Dissolved metabolites in filtered Caribbean seawater after 8-hour control tank incubations (targeted LC-MS/MS, positive mode)

Offshore surface seawater from St. John, U.S. Virgin Islands, was passed through a 0.2 µm filter and kept for 8 h in lit, aerated tanks without any organism. These tanks served as controls for experiments that collected coral and algal exudates. The dissolved organic compounds were captured on PPL solid-phase extraction cartridges and quantified against standards by targeted tandem mass spectrometry in positive ion mode.

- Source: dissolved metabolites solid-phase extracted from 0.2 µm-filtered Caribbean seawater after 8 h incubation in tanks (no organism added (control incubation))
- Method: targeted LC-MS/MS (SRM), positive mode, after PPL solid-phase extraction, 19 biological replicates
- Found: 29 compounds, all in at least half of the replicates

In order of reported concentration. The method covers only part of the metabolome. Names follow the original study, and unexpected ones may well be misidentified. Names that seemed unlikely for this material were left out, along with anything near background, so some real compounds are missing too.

Rank,Name,Seen in
1,Phenylalanine,19/19
2,Phycocyanobilin,10/19
3,Glutathione disulfide,19/19
4,Tryptophan,19/19
5,Asparagine,19/19
6,Histamine,14/19
7,Adenine,14/19
8,Tyrosine,19/19
9,Valine,19/19
10,Caffeine,19/19
11,Leucine,18/19
12,Aspartic acid,15/19
13,Aminobenzoic acid,19/19
14,Isoleucine,14/19
15,Adenosine,18/19
16,Kynurenine,18/19
17,Citrulline,11/19
18,Proline,18/19
19,Arginine,14/19
20,5'-Methylthioadenosine,19/19
21,Guanosine,12/19
22,Biotin,16/19
23,Riboflavin,13/19
24,Deoxycytidine,10/19
25,UMP,11/19
26,N-Acetylmuramic acid,15/19
27,Xanthine,13/19
28,Methionine,10/19
29,Cytosine,10/19

Amino acids make up much of the list, led by phenylalanine, tryptophan and asparagine, with tyrosine, valine, leucine and aspartate further down. Phycocyanobilin is also prominent; it is the light-harvesting chromophore of cyanobacteria and red algae. Caffeine, several nucleosides and the vitamins biotin and riboflavin are also quantified. The replicate tanks were filled from six separate seawater collections, several tanks per collection, so they are not all independent samples.